== Serum free fatty acids in osteoarticular tuberculosis compared with rheumatoid arthritis or ankylosing spondylitis ==

Osteoarticular tuberculosis is an extrapulmonary form of Mycobacterium tuberculosis infection of bone and joints. Early on it is hard to tell apart from inflammatory arthritis. Serum from patients with confirmed osteoarticular tuberculosis, drawn before treatment, was compared with serum from a disease-control group of patients with rheumatoid arthritis or ankylosing spondylitis. Non-esterified fatty acids were measured by reversed-phase LC-MS in negative ion mode.

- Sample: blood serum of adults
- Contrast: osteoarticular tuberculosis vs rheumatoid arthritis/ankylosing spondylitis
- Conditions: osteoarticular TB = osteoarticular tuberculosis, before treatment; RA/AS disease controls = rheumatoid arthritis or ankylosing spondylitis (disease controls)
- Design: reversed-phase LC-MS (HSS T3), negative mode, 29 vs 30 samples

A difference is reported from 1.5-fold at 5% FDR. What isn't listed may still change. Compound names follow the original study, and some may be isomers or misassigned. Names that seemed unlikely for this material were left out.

Of 6 compounds compared, none was higher and 1 lower in “osteoarticular TB” than in “RA/AS disease controls”.

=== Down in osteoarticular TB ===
Stearic acid: 1.7×, 22/29 agree.

Stearic acid was lower in tuberculosis than in the arthritis controls. The control group combines two distinct inflammatory joint diseases. Individual tuberculosis patients varied widely in this measure.